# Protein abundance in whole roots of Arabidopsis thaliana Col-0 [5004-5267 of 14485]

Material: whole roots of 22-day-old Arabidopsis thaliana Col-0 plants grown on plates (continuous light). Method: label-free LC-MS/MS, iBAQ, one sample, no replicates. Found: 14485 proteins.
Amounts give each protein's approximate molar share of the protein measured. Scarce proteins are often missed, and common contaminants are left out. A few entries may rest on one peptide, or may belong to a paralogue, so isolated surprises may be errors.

At2g38840 (Putative guanylate binding protein): 14 ppm; At1g14300 (Protein HGH1 homolog): 14 ppm; SRF7 (Protein STRUBBELIG-RECEPTOR FAMILY 7): 14 ppm; PILS7 (Protein PIN-LIKES 7): 14 ppm; COI1 (Coronatine-insensitive protein 1): 14 ppm; At2g47250 (Probable pre-mRNA-splicing factor ATP-dependent RNA helicase DEAH3): 14 ppm; CXXS1 (Thioredoxin-like protein CXXS1): 14 ppm; At5g55860 (WEB family protein At5g55860): 14 ppm; At3g19810 (Large ribosomal RNA subunit accumulation protein YCED homolog 1, chloroplastic): 14 ppm; RNS1 (Ribonuclease 1): 14 ppm; FMOGS-OX2 (Flavin-containing monooxygenase FMO GS-OX2): 14 ppm; At2g44370 (At2g44370): 14 ppm; DOT2 (SART-1 family protein DOT2): 14 ppm; CDKF-1 (Cyclin-dependent kinase F-1): 14 ppm; PNG1 (Peptide-N(4)-(N-acetyl-beta-glucosaminyl)asparagine amidase): 14 ppm; At2g42690 (Phospholipase A1-IIdelta): 14 ppm; NIFU5 (NifU-like protein 5, mitochondrial): 14 ppm.
ELP5 (Elongator complex protein 5): 14 ppm; BZIP30 (bZIP transcription factor 30): 14 ppm; At2g06010 (AT2G06010 protein): 14 ppm; At1g68190 (Putative zinc finger protein At1g68190): 14 ppm; TTM3 (Triphosphate tunnel metalloenzyme 3): 14 ppm; At3g16560 (Probable protein phosphatase 2C 40): 14 ppm; At1g05070 (At1g05070/T7A14_6): 14 ppm; At3g07660 (Flocculation protein (DUF1296)): 14 ppm; EMB514 (Protein EMBRYO DEFECTIVE 514): 14 ppm; At1g12760 (E3 ubiquitin-protein ligase At1g12760): 14 ppm; At5g14260 (Uncharacterized protein At5g14260): 14 ppm; RD29A (Low-temperature-induced 78 kDa protein): 14 ppm; AT4G02120: 14 ppm; At3g63540 (Thylakoid lumenal 19 kDa protein, chloroplastic): 14 ppm; At1g70190 (F20P5.9 protein): 14 ppm; LARP1C (La-related protein 1C): 14 ppm; At2g47850 (Zinc finger CCCH domain-containing protein 32): 14 ppm.
At2g32580 (Transmembrane protein, putative (DUF1068)): 14 ppm; HISN5A (Imidazoleglycerol-phosphate dehydratase 1, chloroplastic): 14 ppm; WDR26 (WD repeat-containing protein 26 homolog): 14 ppm; UMK2 (Probable UMP-CMP kinase 2): 14 ppm; At2g39805 (Protein YIP): 14 ppm; CYB561C (Probable transmembrane ascorbate ferrireductase 3): 14 ppm; CHLD (Magnesium-chelatase subunit ChlD, chloroplastic): 14 ppm; CPK32 (Calcium-dependent protein kinase 32): 14 ppm; At4g03200 (Uncharacterized protein At4g03200): 14 ppm; AT4G14000: 14 ppm; CXE1 (Probable carboxylesterase 1): 14 ppm; At4g37310 (Cytochrome P450 like protein): 14 ppm; UPF2 (Regulator of nonsense transcripts UPF2): 14 ppm; At2g35410 (Putative chloroplast RNA binding protein): 14 ppm; SMU2 (Suppressor of mec-8 and unc-52 protein homolog 2): 14 ppm; EIF4G (Eukaryotic translation initiation factor 4G): 14 ppm; NHL2 (NDR1/HIN1-like protein 2): 14 ppm.
SBTI1.1 (Subtilisin-like protease SBT1.1): 14 ppm; TON1B (Protein TONNEAU 1b): 14 ppm; At3g13224 (Uncharacterized protein At3g13224): 14 ppm; NUDT26 (Nudix hydrolase 26, chloroplastic): 14 ppm; NF-YB11 (DNA polymerase II subunit B4): 14 ppm; At3g59390 (SREBP regulating gene protein): 14 ppm; GRXS14 (Monothiol glutaredoxin-S14, chloroplastic): 14 ppm; At1g11820 (Glucan endo-1,3-beta-glucosidase 1): 14 ppm; SPP (Stromal processing peptidase, chloroplastic): 14 ppm; At3g26700 (non-specific serine/threonine protein kinase): 14 ppm; ENODL18 (Early nodulin-like protein 18): 14 ppm; At4g03610 (Metallo-hydrolase/oxidoreductase superfamily protein): 14 ppm; At3g08947 (ARM repeat superfamily protein): 14 ppm; RALF23 (Rapid alkalinization factor 23): 14 ppm; EDA7: 14 ppm; EDD1 (Glycine--tRNA ligase, chloroplastic/mitochondrial 2): 14 ppm; At5g12190 (Splicing factor 3B subunit 6-like protein): 14 ppm.
At5g20600 (AT5g20600/F7C8_190): 14 ppm; AT5G46840: 14 ppm; ACX1.2 (Putative peroxisomal acyl-coenzyme A oxidase 1.2): 14 ppm; At1g45015 (MD-2-related lipid recognition domain-containing protein): 14 ppm; SIP2-1 (Probable aquaporin SIP2-1): 14 ppm; At4g29590 (S-adenosyl-L-methionine-dependent methyltransferases superfamily protein): 14 ppm; LCD (L-cysteine desulfhydrase): 14 ppm; AT3G15690: 14 ppm; UKL4 (Uridine kinase-like protein 4): 14 ppm; HUA1 (Zinc finger CCCH domain-containing protein 37): 14 ppm; PEX5 (Peroxisome biogenesis protein 5): 14 ppm; At1g19430 (Probable methyltransferase PMT28): 14 ppm; At2g25530 (AFG1-like ATPase family protein): 14 ppm; At3g58180 (Deoxyhypusine hydroxylase): 14 ppm; At3g53390 (Transducin/WD40 repeat-like superfamily protein): 14 ppm; CYP57 (Peptidyl-prolyl cis-trans isomerase CYP57): 14 ppm; At1g12160 (Flavin-containing monooxygenase FMO GS-OX-like 1): 14 ppm.
At3g23180 (HR-like lesion-inducing protein): 14 ppm; At5g52580 (TBC1 domain family member 15): 14 ppm; EXPA6 (Expansin-A6): 14 ppm; CESA1 (Cellulose synthase A catalytic subunit 1 [UDP-forming]): 14 ppm; CEL5 (Endoglucanase 3): 14 ppm; ABCA7 (ABC transporter A family member 7): 14 ppm; MES1 (Methylesterase 1): 14 ppm; AT4G30996: 14 ppm; TUN (UDP-glycosyltransferase TURAN): 14 ppm; SAE2 (SUMO-activating enzyme subunit 2): 14 ppm; VPS35C (Vacuolar protein sorting-associated protein 35C): 14 ppm; At4g09040 (Uncharacterized protein AT4g09040): 14 ppm; RGLG1 (E3 ubiquitin-protein ligase RGLG1): 14 ppm; OTU4 (OVARIAN TUMOR DOMAIN-containing deubiquitinating enzyme 4): 14 ppm; KIN14E (Kinesin-like protein KIN-14E): 14 ppm; UBP10 (Ubiquitin carboxyl-terminal hydrolase 10): 14 ppm; ATS1 (Glycerol-3-phosphate acyltransferase, chloroplastic): 14 ppm.
SCI1 (Style cell-cycle inhibitor 1): 14 ppm; At5g63440 (UPF0235 protein At5g63440): 14 ppm; At1g72480 (Uncharacterized protein At1g72480): 14 ppm; At5g26330 (At5g26330): 14 ppm; BAM2 (Beta-amylase 2, chloroplastic): 14 ppm; At5g45490 (Probable disease resistance protein At5g45490): 14 ppm; At5g06120 (ARM repeat superfamily protein): 14 ppm; FKBP16-3 (Peptidyl-prolyl cis-trans isomerase FKBP16-3, chloroplastic): 14 ppm; EML3 (Protein EMSY-LIKE 3): 14 ppm; At1g71170 (Probable 3-hydroxyisobutyrate dehydrogenase-like 2, mitochondrial): 14 ppm; CYP63 (Peptidyl-prolyl cis-trans isomerase CYP63): 14 ppm; RDM4 (RNA-directed DNA methylation 4): 14 ppm; At5g49930 (Uncharacterized protein At5g49930): 14 ppm; TPPB (Trehalose-phosphate phosphatase B): 14 ppm; PME16 (Probable pectinesterase/pectinesterase inhibitor 16): 14 ppm; ATG16 (Autophagy-related protein 16): 14 ppm; At3g45740 (Hydrolase family protein / HAD-superfamily protein): 14 ppm.
QSOX2 (Sulfhydryl oxidase 2): 14 ppm; At1g07470 (Uncharacterized protein): 14 ppm; ECA3 (Calcium-transporting ATPase 3, endoplasmic reticulum-type): 14 ppm; At5g24690 (Uncharacterized protein At5g24690): 14 ppm; At1g19370 (F18O14.9): 14 ppm; At1g22750 (Transmembrane protein): 14 ppm; P4H3 (Probable prolyl 4-hydroxylase 3): 14 ppm; NRPB10 (DNA-directed RNA polymerases II, IV and V subunit 10): 14 ppm; SIRB (Sirohydrochlorin ferrochelatase, chloroplastic): 14 ppm; At5g58190 (YTH domain-containing family protein): 14 ppm; NAA25 (N-terminal acetyltransferase B complex auxiliary subunit NAA25): 14 ppm; JAL44 (Jacalin-related lectin 44): 14 ppm; At5g16120 (Serine aminopeptidase S33 domain-containing protein): 14 ppm; At5g11500 (NFACT RNA-binding domain-containing protein): 14 ppm; FHA2 (FHA domain-containing protein FHA2): 14 ppm; PUB41 (U-box domain-containing protein 41): 14 ppm; PLIM2B (LIM domain-containing protein PLIM2b): 13 ppm.
GH3.3 (Indole-3-acetic acid-amido synthetase GH3.3): 13 ppm; At4g09340 (Uncharacterized protein AT4g09340): 13 ppm; SUB1: 13 ppm; FY (Flowering time control protein FY): 13 ppm; RTNLB8 (Reticulon-like protein B8): 13 ppm; At5g45920 (GDSL esterase/lipase At5g45920): 13 ppm; VTE1 (Tocopherol cyclase, chloroplastic): 13 ppm; POT13 (Potassium transporter 13): 13 ppm; MPP10 (M phase phosphoprotein 10): 13 ppm; JMJ22 (Arginine-specific demethylase JMJ22): 13 ppm; At4g39860 (DUF4057 domain-containing protein): 13 ppm; FRO2 (Ferric reduction oxidase 2): 13 ppm; RGLG3 (E3 ubiquitin-protein ligase RGLG3): 13 ppm; FTSH10 (ATP-dependent zinc metalloprotease FTSH 10, mitochondrial): 13 ppm; At1g75140 (Uncharacterized membrane protein At1g75140): 13 ppm; At5g57370 (U4/U6.U5 small nuclear ribonucleoprotein 27kDa protein domain-containing protein): 13 ppm; NDC1 (Alternative NAD(P)H-ubiquinone oxidoreductase C1, chloroplastic/mitochondrial): 13 ppm.
At3g33530 (Transducin family protein / WD-40 repeat family protein): 13 ppm; PFD3 (Prefoldin subunit 3): 13 ppm; SBT3.5 (Subtilisin-like protease SBT3.5): 13 ppm; SETH3 (Probable arabinose 5-phosphate isomerase): 13 ppm; ZDP (Polynucleotide 3'-phosphatase ZDP): 13 ppm; PUB4 (U-box domain-containing protein 4): 13 ppm; CASP (Protein CASP): 13 ppm; At2g30105 (LRR repeats and ubiquitin-like domain-containing protein At2g30105): 13 ppm; LPEAT1 (Lysophospholipid acyltransferase LPEAT1): 13 ppm; TFCD (Tubulin-folding cofactor D): 13 ppm; RBP47C' (Polyadenylate-binding protein RBP47C'): 13 ppm; At1g05430 (Uncharacterized protein At1g05430): 13 ppm; CYP71B34 (Cytochrome P450 71B34): 13 ppm; COX15 (Heme A synthase COX15): 13 ppm; ASN1 (Asparagine synthetase [glutamine-hydrolyzing] 1): 13 ppm; FOX3 (Berberine bridge enzyme-like 5): 13 ppm; GLYI4 (Glyoxylase I 4): 13 ppm.
ALKBH10B (RNA demethylase ALKBH10B): 13 ppm; AOR (NADPH-dependent alkenal/one oxidoreductase, chloroplastic): 13 ppm; NUP54 (Nuclear pore complex protein NUP54): 13 ppm; TIM8 (Mitochondrial import inner membrane translocase subunit TIM8): 13 ppm; At1g03280 (TFIIE-alpha 1): 13 ppm; CRWN3 (Protein CROWDED NUCLEI 3): 13 ppm; GET1 (Protein GET1): 13 ppm; CYP84A1 (Cytochrome P450 84A1): 13 ppm; CRD1 (Magnesium-protoporphyrin IX monomethyl ester [oxidative] cyclase, chloroplastic): 13 ppm; VCC (Protein VASCULATURE COMPLEXITY AND CONNECTIVITY): 13 ppm; RPL12A (Large ribosomal subunit protein uL11z): 13 ppm; At5g43520 (Cysteine/Histidine-rich C1 domain family protein): 13 ppm; STKL1 (Transcription factor STKL1): 13 ppm; SPPL1 (Signal peptide peptidase-like 1): 13 ppm; At1g33810 (Uncharacterized protein): 13 ppm; RPS13 (Small ribosomal subunit protein uS13c): 13 ppm; At1g73240 (Nucleoporin protein Ndc1-Nup protein): 13 ppm.
At5g11700 (Uncharacterized protein At5g11700): 13 ppm; SYP43 (Syntaxin-43): 13 ppm; PAP11 (Probable plastid-lipid-associated protein 11, chloroplastic): 13 ppm; At5g19300 (At5g19300): 13 ppm; UDP-GALT1 (UDP-galactose transporter 1): 13 ppm; MPK20 (Mitogen-activated protein kinase 20): 13 ppm; JOX2 (Jasmonate-induced oxygenase 2): 13 ppm; SWAP1 (SUPPRESSOR-OF-WHITE-APRICOT/SURP RNA-binding domain containing protein 1): 13 ppm; At1g15230 (Uncharacterized protein): 13 ppm; FAD3 (Acyl-lipid omega-3 desaturase (cytochrome b5), endoplasmic reticulum): 13 ppm; At1g78490 (CYP708A3): 13 ppm; At3g07690 (Glycerol-3-phosphate dehydrogenase [NAD(+)] At3g07690, cytosolic): 13 ppm; MEB2 (Membrane protein of ER body 2): 13 ppm; AT1G25570: 13 ppm; RABA4C (Ras-related protein RABA4c): 13 ppm; MAK3 (N-alpha-acetyltransferase MAK3): 13 ppm; CPP1 (Protein CHAPERONE-LIKE PROTEIN OF POR1, chloroplastic): 13 ppm.
At1g53880 (Translation initiation factor eIF2B subunit alpha): 13 ppm; At4g19720 (Glycosyl hydrolase family protein with chitinase insertion domain-containing protein): 13 ppm; TIC22L (Protein TIC 22-like, chloroplastic): 13 ppm; At1g29030 (Apoptosis inhibitory protein 5 (API5)): 13 ppm; INH3 (Protein phosphatase 1 regulatory subunit INH3): 13 ppm; At1g24350 (AT1G24350 protein): 13 ppm; CUV (Pre-mRNA-splicing factor ATP-dependent RNA helicase DEAH7): 13 ppm; XYLT (Beta-1,2-xylosyltransferase): 13 ppm; RH12 (DEAD-box ATP-dependent RNA helicase 12): 13 ppm; At2g39270 (Probable adenylate kinase 6, chloroplastic): 13 ppm; At4g30330 (Small nuclear ribonucleoprotein E): 13 ppm; At1g35190 (Fe2OG dioxygenase domain-containing protein): 13 ppm; GTS1 (WD repeat-containing protein GTS1): 13 ppm; LCB2a (Long chain base biosynthesis protein 2a): 13 ppm; At3g15940 (Glycosyl transferase family 1 domain-containing protein): 13 ppm; At4g01040 (Chitinase domain-containing protein 1): 13 ppm; At3g47120 (Zinc finger CCCH domain-containing protein 42): 13 ppm.
GGR (Heterodimeric geranylgeranyl pyrophosphate synthase small subunit, chloroplastic): 13 ppm; At3g05500 (REF/SRPP-like protein At3g05500): 13 ppm; BRR2C (DExH-box ATP-dependent RNA helicase DExH14): 13 ppm; EMB2761 (Threonine--tRNA ligase, chloroplastic/mitochondrial 2): 13 ppm; CYP712A2: 13 ppm; MDH3 (Malate dehydrogenase 3, cytoplasmic): 13 ppm; TGA6 (Transcription factor TGA6): 13 ppm; RBM25 (RNA-binding motif protein 25): 13 ppm; SMG7 (Nonsense-mediated mRNA decay factor SMG7): 13 ppm; COG6 (Conserved oligomeric Golgi complex subunit 6): 13 ppm; MCM7 (DNA replication licensing factor MCM7): 13 ppm; At2g14880 (DM2 domain-containing protein): 13 ppm; 5FCL (5-formyltetrahydrofolate cyclo-ligase, mitochondrial): 13 ppm; TOPP4 (Serine/threonine-protein phosphatase PP1 isozyme 4): 13 ppm; SCPL40 (Serine carboxypeptidase-like 40): 13 ppm; SUC4 (Sucrose transport protein SUC4): 13 ppm; PME1 (Pectinesterase 1): 13 ppm.
LAC1 (Laccase-1): 13 ppm; RGTB1 (Geranylgeranyl transferase type-2 subunit beta 1): 13 ppm; NAP1 (Protein NAP1): 13 ppm; SBE2.1 (1,4-alpha-glucan-branching enzyme 2-1, chloroplastic/amyloplastic): 13 ppm; SCPL1 (Serine carboxypeptidase-like 1): 13 ppm; PME44 (Probable pectinesterase/pectinesterase inhibitor 44): 13 ppm; At1g20430 (Uncharacterized protein): 13 ppm; FTSH5 (ATP-dependent zinc metalloprotease FTSH 5, chloroplastic): 13 ppm; FTB (Protein farnesyltransferase subunit beta): 13 ppm; At3g23175 (HR-like lesion-inducing protein-like protein): 13 ppm; KU80 (ATP-dependent DNA helicase 2 subunit KU80): 13 ppm; At3g57940 (RNA cytidine acetyltransferase 2): 13 ppm; EBS (Chromatin remodeling protein EBS): 13 ppm; At1g47640 (BOS complex subunit TMEM147): 13 ppm; At1g56660 (Uncharacterized protein): 13 ppm; POLA2: 13 ppm; At2g47010 (Calcium/calcium/calmodulin-dependent Serine/Threonine-kinase): 13 ppm.
SAP11 (Zinc finger AN1 and C2H2 domain-containing stress-associated protein 11): 13 ppm; RLP44 (Receptor-like protein 44): 13 ppm; At5g19100 (Eukaryotic aspartyl protease family protein): 13 ppm; At2g28600 (DEAD/DEAH-box helicase domain-containing protein): 13 ppm; At2g19340 (Uncharacterized protein At2g19340): 13 ppm; GRXC5 (Glutaredoxin-C5, chloroplastic): 13 ppm; At5g15980 (Small ribosomal subunit protein mS81 (rPPR8)): 13 ppm; XPO1B (Protein EXPORTIN 1B): 13 ppm; MIK2 (MDIS1-interacting receptor like kinase 2): 13 ppm.